Untargeted positive-mode LC-MS survey of metabolites in mouse blood serum

Blood serum from laboratory mice was extracted with methanol and analysed by reverse-phase liquid chromatography with high-resolution mass spectrometry in positive ion mode. The study includes several experimental groups whose nature is not described, so this page pools all serum samples. Positive mode favours basic and nitrogen-containing molecules such as amino acids and acylcarnitines, and also detects many steroids. Annotations are putative, based on accurate mass and, where available, fragment spectra.

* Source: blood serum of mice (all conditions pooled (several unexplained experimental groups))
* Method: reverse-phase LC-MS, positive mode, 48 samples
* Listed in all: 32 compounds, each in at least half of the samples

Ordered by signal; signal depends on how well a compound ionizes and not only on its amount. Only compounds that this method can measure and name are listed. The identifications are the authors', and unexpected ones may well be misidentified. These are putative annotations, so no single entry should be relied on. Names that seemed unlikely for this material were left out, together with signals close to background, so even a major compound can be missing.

Arginine; CAR 18:1; Corticosterone; Creatine; Proline; S1P; Pipecolic acid; Tyrosine; Nicotinic acid; Uracil; CAR 4:0; Glutamine; Pantothenic acid; CAR 3:0; LPC O-16:0; Urocanic acid; Retinol; Indolelactic acid; Threonine; Ornithine; Kynurenine.
1-Methylnicotinamide; Daidzein; Cystine; 3-Aminoisobutyric acid; Ketoleucine; Taurocholic acid; CAR 10:0; Gly-Pro; Cer 18:1;O2/16:0; Taurohyocholic acid; FA 20:3.

Arginine leads, with several acylcarnitines of different chain lengths (CAR 18:1, 4:0, 3:0, 10:0) spread through the list. Corticosterone, the main glucocorticoid in rodents, ranks high; its serum level is sensitive to stress at the time of sampling. Taurine-conjugated bile acids, including taurohyocholic acid, are detected at low intensity.